## Metabolites of germinal vesicle-stage pig oocytes detected by negative-mode HILIC LC-MS

Oocytes were recovered from minced slaughterhouse pig ovaries, selected at the immature germinal vesicle stage (meiotic prophase I arrest) before any in vitro maturation, and stripped of their cumulus cells with hyaluronidase. Pooled denuded oocytes were extracted with methanol/acetonitrile and profiled by hydrophilic-interaction liquid chromatography–mass spectrometry in negative ion mode, which favours acidic species such as free fatty acids and anionic phospholipids.

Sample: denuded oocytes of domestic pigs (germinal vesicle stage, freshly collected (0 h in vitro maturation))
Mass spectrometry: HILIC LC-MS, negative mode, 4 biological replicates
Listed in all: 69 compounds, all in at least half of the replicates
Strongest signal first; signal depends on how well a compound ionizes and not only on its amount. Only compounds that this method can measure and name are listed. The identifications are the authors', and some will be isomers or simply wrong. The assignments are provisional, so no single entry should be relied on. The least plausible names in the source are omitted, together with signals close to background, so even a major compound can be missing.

Arachidonic acid
Linoleic acid
Palmitoleic acid
Myristic acid
Pentadecanoic acid
Cholesterol sulfate
FA 22:4
Lauric acid
Uracil
PE 18:1_20:4
myo-Inositol
PE 18:0_18:1
PG 16:0_18:1
gamma-Linolenic acid
PE 16:0_18:1
FA 20:2
Lignoceric acid
Taurine
Ile-Ile
PI 36:4
Myristoleic acid
PI 38:4
PE 16:0_18:2
PG 38:5
Cer 18:1;O2/16:0
PE P-18:0/18:1
PG 36:3
PG 18:0_20:4
Histidine
SM 34:1;O2
Inosine
Fructose 6-phosphate
PI 16:0_18:1
PC 16:0_18:2
PE 36:5
N-Acetylphenylalanine
HexCer 18:1;O2/16:0
PG 18:0_22:6
PE 32:1
FA 24:1
PE P-16:0/22:6
PC 34:3
PE P-18:0/22:6
Ile-Lys
PE P-16:0/16:1
Thr-Gln
Val-Gln
Ala-Gln
PC 40:8
PI 32:0
Thr-His
Glycerophosphoethanolamine
PA 16:0_16:0
PI 38:5
N-Acetylglucosamine 1-phosphate
PI 40:4
Glycerol 3-phosphate
PI 36:1
N-Acetylleucine
Leu-His
Thr-Lys
LPE 18:0
N-Acetylmethionine
Thymine
Phe-Glu
LPE 18:2
Ser-Ser
UDP-N-acetylglucosamine
Val-Asp

Free fatty acids give the strongest signals, led by arachidonic, linoleic, palmitoleic and myristic acid, in keeping with the large lipid droplet stores of pig oocytes. Beneath them lie membrane phospholipids (PE, PI and PG species, including plasmalogen PE) alongside small polar metabolites such as myo-inositol, taurine and uracil. Signal strength in negative mode depends heavily on how readily each compound ionizes, so these ranks reflect detectability as much as amount.